# 1-Methyluric acid

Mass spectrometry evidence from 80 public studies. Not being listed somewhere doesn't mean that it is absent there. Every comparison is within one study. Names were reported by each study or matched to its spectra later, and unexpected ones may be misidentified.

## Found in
  blood plasma (Homo sapiens) | 22 studies
  feces (Homo sapiens) | 18 studies
  blood serum (Homo sapiens) | 14 studies
  urine (Homo sapiens) | 13 studies
  breast milk (Homo sapiens) | 3 studies
  feces (Felis catus) | 1 study
  vaginal secretion (Homo sapiens) | 1 study
  colostrum (Homo sapiens) | 1 study
  saliva (Homo sapiens) | 1 study
  cerebrospinal fluid (Homo sapiens) | 1 study
  platelets (Homo sapiens) | 1 study
  kidney (Homo sapiens) | 1 study
  sputum (Homo sapiens) | 1 study
  meconium (Homo sapiens) | 1 study
  lung (Mus musculus) | 1 study
  feces (Mus musculus) | 1 study
  blood serum (Mus musculus) | 1 study
  intestinal contents (Mus musculus) | 1 study
  intestinal contents (Mus musculus with Escherichia coli) | 1 study

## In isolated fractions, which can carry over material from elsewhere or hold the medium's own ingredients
  urine, extracellular vesicles (Homo sapiens) | 1 study

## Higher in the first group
  fatal vs asymptomatic COVID-19 — serum of adult COVID-19 patients without major comorbidities — 2.8x (n=16)
  critical vs asymptomatic COVID-19 — serum of adult COVID-19 patients without major comorbidities — 2x (n=5)
  infants vs their mothers, 3 months postpartum — stool of human infants vs stool of postpartum mothers — 3.9x (n=41)
  LPS-induced acute lung injury vs PBS — lung tissue of mice — 2.2x (n=10)
  chronic kidney disease vs healthy — human urine — 3.7x (n=9)

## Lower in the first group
  liver cirrhosis vs healthy — human blood serum — 4.9x (n=26)
  alimentary small cell lymphoma vs healthy — feces of pet cats — 2.9x (n=11)
  ccRCC tumour vs adjacent normal kidney — surgically resected human kidney tissue from clear cell renal cell carcinoma patients — 9.6x (n=11)